## dUMP

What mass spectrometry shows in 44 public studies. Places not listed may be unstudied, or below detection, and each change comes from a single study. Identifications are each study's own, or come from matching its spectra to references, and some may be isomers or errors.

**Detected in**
• cultured cells (Staphylococcus aureus): 4 studies
• cultured cells (Escherichia coli): 2 studies
• intestinal contents (Larimichthys crocea): 2 studies
• cultured cells (Alexandrium pacificum): 1 study
• mycelium (Aspergillus fumigatus): 1 study
• jejunum (Bos grunniens): 1 study
• jejunum (Bos grunniens with Escherichia coli): 1 study
• jejunum (Bos grunniens with Escherichia coli with Pediococcus pentosaceus): 1 study
• cultured cells (Comamonas testosteroni): 1 study
• intestine (Ctenopharyngodon idella): 1 study
• erythroblasts (Homo sapiens): 1 study
• T47D cells (Homo sapiens): 1 study
• HCCLM3 cells (Homo sapiens): 1 study
• HCT116 cells (Homo sapiens): 1 study
• H1792 cells (Homo sapiens): 1 study
• U2OS cells (Homo sapiens): 1 study
• AGS cells (Homo sapiens): 1 study
• THLE-2 cells (Homo sapiens): 1 study
• feces (Homo sapiens): 1 study
• patient-derived xenograft tumor (Homo sapiens with Mus musculus): 1 study
• SCC13 cells (Homo sapiens): 1 study
• OVCAR-8 cells (Homo sapiens): 1 study
• THP-1 cells (Homo sapiens): 1 study
• HepG2 cells (Homo sapiens): 1 study
• cerebral cortex (Mus musculus): 1 study
• heart left ventricle (Mus musculus): 1 study
• cecal contents (Mus musculus): 1 study
• colon (Mus musculus): 1 study
• feces (Mus musculus): 1 study
• colon contents (Mus musculus): 1 study
• intestine (Mus musculus): 1 study
• J2 macrophages (Mus musculus): 1 study
• J2 macrophages (Mus musculus with Cowpox virus): 1 study
• NIH-3T3 cells (Mus musculus): 1 study
• liver (Mus musculus): 1 study
• liver (Oncorhynchus mykiss): 1 study
• cultured cells (Prochlorococcus marinus): 1 study
• biofilm (Staphylococcus aureus): 1 study
• cultured cells (Streptococcus pneumoniae): 1 study
• cultured cells (Streptococcus pyogenes): 1 study
• IPEC-J2 cells (Sus scrofa): 1 study
• IPEC-J2 cells (Sus scrofa with Porcine epidemic diarrhea virus): 1 study
• IPEC-J2 cells (Sus scrofa with Rotavirus A): 1 study
• IPEC-J2 cells (Sus scrofa with Rotavirus A with Porcine epidemic diarrhea virus): 1 study
• cultured cells (Synechococcus sp.): 1 study
• fruiting body (Tremella fuciformis): 1 study

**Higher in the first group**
• cecal contents of mice | intestinal Muc2 knockout vs wild type, both with cerulein-induced acute pancreatitis | 6.8x (n=5)
• Escherichia coli K-12 cells grown in shake flasks | stationary phase (3 d) vs exponential phase, on glucose | 3.2x (n=3)
• left ventricular myocardium of male C57BL/6J mice | myocardial ischemia-reperfusion (infarct border zone) vs sham | 1.9x (n=8)
• human Hep-G2 hepatoblastoma cells | 5-fluorouracil (2 h) vs DMSO vehicle | quantified only in 5-fluorouracil (n=4)
• immortalized mouse J2 macrophages | cowpox virus infection (MOI 0.5, 24 h) vs uninfected | 1.5x (n=6)

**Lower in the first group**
• cells of Streptococcus pyogenes strain HKU419 (M1T1) | pooled human serum vs RPMI 1640 medium | 3x (n=6)
• cells of Streptococcus pyogenes strain 5448 (M1T1) | pooled human serum vs RPMI 1640 medium | 3.3x (n=6)
• human HCCLM3 hepatocellular carcinoma cells | RIOK1 knockout vs control | 1.8x (n=5)
• human OVCAR-8 ovarian carcinoma cells | MMD knockout vs non-targeting control | 3x (n=3)